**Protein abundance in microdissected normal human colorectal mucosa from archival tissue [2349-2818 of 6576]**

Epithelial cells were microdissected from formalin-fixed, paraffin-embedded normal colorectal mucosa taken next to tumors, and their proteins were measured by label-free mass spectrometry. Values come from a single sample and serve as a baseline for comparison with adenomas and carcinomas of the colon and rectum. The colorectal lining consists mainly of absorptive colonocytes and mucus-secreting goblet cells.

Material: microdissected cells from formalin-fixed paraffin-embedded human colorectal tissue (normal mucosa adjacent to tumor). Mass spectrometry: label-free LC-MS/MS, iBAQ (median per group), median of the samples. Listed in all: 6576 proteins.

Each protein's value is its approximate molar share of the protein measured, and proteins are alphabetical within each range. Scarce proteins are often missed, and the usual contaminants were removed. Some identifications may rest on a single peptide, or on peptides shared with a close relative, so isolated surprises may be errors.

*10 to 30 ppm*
  A1CF
  AACS
  AAMP
  ABCB7
  ABCC3
  ACP2
  ACYP1
  ADA2
  ADAR
  ADGRE5
  ADH6
  AGFG2
  AGPAT3
  AGPS
  AGT
  AIP
  AKAP1
  AKR1D1
  ALDH1L1
  ALDH1L2
  ALDH4A1
  ALDOB
  ALG2
  AMPD2
  APH1A
  APOE
  ARAF
  ARFGEF1
  ARHGEF1
  ARL3
  ARMT1
  ASRGL1
  ATAD3B
  ATG5
  ATP6AP1
  ATPAF2
  ATXN10
  AVL9
  B4GALT1
  BACC1
  BAG2
  BAK1
  BCAS2
  BCL2L1
  BET1
  BLOC1S2
  BNIP1
  BORCS7
  BRCC3
  BRD3
  BST2
  BTF3L4
  BUD31
  C11orf68
  C11orf98
  C12orf57
  C18orf32
  C2orf88
  C4BPA
  C8orf82
  CAMK1D
  CAPS
  CCDC43
  CCDC50
  CCDC90B
  CD164
  CD2BP2
  CDC27
  CDC5L
  CDK1
  CDKN2AIP
  CEACAM6
  CES3
  CETN2
  CFAP20
  CFH
  CGGBP1
  CHD4
  CKS2
  CLMN
  CLPTM1
  CLPX
  CMC4
  CNOT9
  CNRIP1
  COG2
  COG4
  COL3A1
  COMMD9
  COPG2
  COPS3
  COPS4
  COPS8
  COQ3
  COQ6
  CORO2A
  CPOX
  CPSF4
  CROCC
  CSNK2A2
  CST6
  CSTF1
  CTH
  CTPS1
  CTPS2
  CTSV
  CUL2
  CUL3
  CUL5
  CYB561
  CYGB
  DCAF7
  DCTN1
  DDX21
  DDX46
  DENND2D
  DFFA
  DHODH
  DHTKD1
  DIAPH2
  DLG1
  DNAJB2
  DRG2
  DUSP23
  DYNLT3
  EFL1
  EIF2B1
  EIF2B4
  ELAPOR1
  EMC10
  EMC3
  EMC7
  EMC8
  EPB41
  EPB41L1
  ERGIC3
  ERI3
  EVI2B
  EXOC1
  EXOC4
  EXOC7
  EXOSC2
  EXOSC5
  EXOSC7
  F2
  F3
  FAAH
  FAF2
  FAM114A2
  FAM177A1
  FAM98A
  FBLIM1
  FCGRT
  FKBP5
  FKBP8
  FKBP9
  FMO5
  FNTA
  FOLR2
  FUCA2
  FXR1
  GABARAP
  GALNT2
  GATC
  GBP1
  GBP4
  GCLM
  GIMAP1
  GMPS
  GNG10
  GNL3
  GNPDA2
  GORASP1
  GPHN
  GRK2
  GRSF1
  GSK3B
  GSTM2
  GSTT1
  GTF2A1
  GTF2B
  H2BC21
  H6PD
  HAPLN1
  HARS2
  HCFC1
  HDAC2
  HDDC2
  HDGFL2
  HECTD3
  HEXIM1
  HGS
  HMGCS1
  HSD17B2
  HUWE1
  IFI16
  IGFBP4
  IL16
  IMPACT
  INF2
  IRF6
  IRGQ
  ISCA2
  ISG20
  ITGA1
  ITIH4
  KATNAL2
  KIAA2013
  KLC1
  KYAT3
  LAMC1
  LANCL2
  LARP1
  LCMT1
  LIPA
  LNPEP
  LPCAT4
  LSM14B
  LSM7
  LTBP4
  LYN
  M6PR
  MAGOHB
  MAN2B1
  MAP2K3
  MAPKAPK2
  MARK2
  MBNL2
  MCEE
  MCM3
  MCM6
  MDK
  MECR
  MEP1A
  MEX3D
  MFF
  MFN2
  MIPEP
  MLF2
  MLPH
  MLYCD
  MRPL4
  MRPL57
  MRPS11
  MTCH1
  MTREX
  MYD88
  MYO7B
  NAE1
  NAP1L1
  NARS2
  NCEH1
  NDUFAF8
  NDUFC1
  NECAP1
  NELFB
  NFS1
  NFYC
  NHERF2
  NHSL3
  NID1
  NID2
  NOL4L
  NPLOC4
  NR2C2AP
  NRAS
  NSDHL
  NTMT1
  NUDT19
  NUDT3
  NUP35
  NUP37
  NUP62
  NUP88
  NUP93
  OLFM4
  OMA1
  ORMDL3
  P2RX4
  PAIP1
  PAPSS1
  PCSK1N
  PDLIM3
  PEX19
  PFAS
  PFKM
  PGP
  PIGN
  PIGS
  PLCD1
  PLCG2
  PLEKHA6
  PLG
  PLXNB2
  POF1B
  POFUT1
  POLDIP2
  POLE3
  POLR1D
  PON2
  PPIC
  PPIL1
  PPP1CC
  PPP1R12A
  PPP1R1B
  PPP1R8
  PPP2R5A
  PPP4R2
  PPP4R3A
  PRCP
  PREB
  PRELP
  PRKCA
  PRPF4
  PRPSAP1
  PRPSAP2
  PRR14
  PSMF1
  PTPN11
  PUM1
  PXN
  PYCR1
  QKI
  QNG1
  RAB20
  RAB23
  RAB24
  RAB4B
  RAB5IF
  RAB8B
  RABEP2
  RABGAP1
  RABL6
  RAD21
  RAE1
  RARRES1
  RBM22
  RBM25
  RBP1
  RBP4
  RCSD1
  RELA
  RETSAT
  RFC2
  RNF114
  ROCK2
  RPE
  RPIA
  RPL22L1
  RPS15
  RTN4IP1
  RUSF1
  SART3
  SCAMP1
  SCG2
  SCRN2
  SCYL1
  SDCBP
  SDHAF4
  SEC24A
  SELENOT
  SEPTIN6
  SEPTIN8
  SERPINB5
  SERPINB8
  SERPIND1
  SF3B5
  SFT2D2
  SFT2D3
  SGSH
  SLC26A2
  SLC2A1
  SLC30A9
  SLC31A1
  SLC35B2
  SLC35C1
  SLC3A2
  SLC44A1
  SLK
  SMAD2
  SMAP
  SMAP1
  SMARCC2
  SMARCE1
  SMC3
  SMIM20
  SMNDC1
  SNRNP200
  SNW1
  SNX15
  SNX27
  SPTLC1
  SRP19
  SRSF10
  SS18
  SSH3
  SSRP1
  ST3GAL4
  STAMBP
  STARD5
  STIM1
  STK38
  STK39
  STK4
  STRBP
  STT3B
  STUB1
  STX4
  SUPT16H
  TAOK3
  TARS2
  TBC1D15
  TBC1D17
  TBCC
  TBXAS1
  TCERG1
  THTPA
  THY1
  TIMM23
  TINAGL1
  TK1
  TMCO1
  TMED3
  TMEM192
  TMEM214
  TMEM30B
  TMEM43
  TMEM70
  TMEM87A
  TMUB1
  TMX3
  TMX4
  TNFAIP8
  TOR1AIP1
  TRADD
  TRIP10
  TRNT1
  TTC19
  TTC39A
  TXLNA
  UBA6
  UBE2H
  UBE2Z
  UBFD1
  UBLCP1
  UBQLN1
  UFSP2
  UGT8
  UNC45A
  UROD
  USP10
  VAMP2
  VCAN
  VPS33B
  VPS37B
  VPS37C
  VPS4A
  VRK1
  WBP11
  WDR11
  WDR13
  WDR18
  WDR5
  WDR82
  YARS2
  YIPF6
  ZC3H15
  ZNF326
  ZNRF2
  ZRANB2